Cer 18:0;O2/22:0

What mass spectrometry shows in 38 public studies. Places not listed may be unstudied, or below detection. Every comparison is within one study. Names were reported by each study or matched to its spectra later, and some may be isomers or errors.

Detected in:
  blood plasma (Homo sapiens): 6 studies
  liver (Mus musculus): 5 studies
  blood serum (Homo sapiens): 4 studies
  HCT116 cells (Homo sapiens): 2 studies
  breast milk (Homo sapiens): 2 studies
  blood (Homo sapiens): 1 study
  CEM-T4 cells (Homo sapiens): 1 study
  MOLT-4 cells (Homo sapiens): 1 study
  ED cells (Homo sapiens): 1 study
  MT-4 cells (Homo sapiens): 1 study
  TL-Om1 cells (Homo sapiens): 1 study
  colorectal tumor (Homo sapiens): 1 study
  LIM1215 cells (Homo sapiens): 1 study
  saliva (Homo sapiens): 1 study
  urine (Homo sapiens): 1 study
  EO771 cells (Mus musculus): 1 study
  blood serum (Mus musculus): 1 study
  blood plasma (Mus musculus): 1 study
  heart (Mus musculus): 1 study
  skin (Mus musculus): 1 study
  colon (Mus musculus): 1 study
  C2C12 cells (Mus musculus): 1 study
  hepatocytes (Mus musculus): 1 study
  kidney (Mus musculus): 1 study
  brain (Mus musculus): 1 study
  feces (Mus musculus): 1 study
  bone marrow-derived megakaryocytes (Mus musculus): 1 study
  colon contents (Mus musculus): 1 study
  colon contents (Mus musculus with Trichinella spiralis): 1 study
  hippocampus (Mus musculus): 1 study
  left ventricle (Rattus norvegicus): 1 study
  abdominal subcutaneous adipose tissue (Sus scrofa): 1 study
  bone marrow adipose tissue (Sus scrofa): 1 study
  mesenteric adipose tissue (Sus scrofa): 1 study
  epicardial adipose tissue (Sus scrofa): 1 study
  omental adipose tissue (Sus scrofa): 1 study
  intermuscular adipose tissue (Sus scrofa): 1 study
  mammary adipose tissue (Sus scrofa): 1 study
  pericardial adipose tissue (Sus scrofa): 1 study
  perirenal adipose tissue (Sus scrofa): 1 study
  retroperitoneal adipose tissue (Sus scrofa): 1 study
  spleen-associated adipose tissue (Sus scrofa): 1 study
  liver (Sus scrofa): 1 study

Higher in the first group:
  FH-deficient RCC vs FH-wildtype RCC [human blood plasma]: 2.1× (n=10)
  day 7 vs day 1 of megakaryocyte differentiation [megakaryocytes differentiated in culture with thrombopoietin from bone marrow cells of adult C57BL/6J mice]: 2× (n=3)
  Trichinella spiralis infection (8 dpi) vs uninfected [colon contents of male C57BL/6 mice]: 2.9× (n=6)

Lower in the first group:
  palmitoleic acid (5 µM, 2 days) vs DMSO [mouse EO771 breast cancer cells]: 5.1× (n=3)
  ECI2 overexpression vs negative control vector [human HCT116 colorectal cancer cells]: 3.1× (n=3)
  ischemia-reperfusion injury (45 days) vs uninjured, aged mice [kidneys of male C57BL/6J mice]: 1.7× (n=3)
  Acaca deficiency vs control, day 8 after LCMV infection [donor T follicular helper cells sorted from spleens of mouse recipients 8 days after LCMV infection]: 2× (n=4)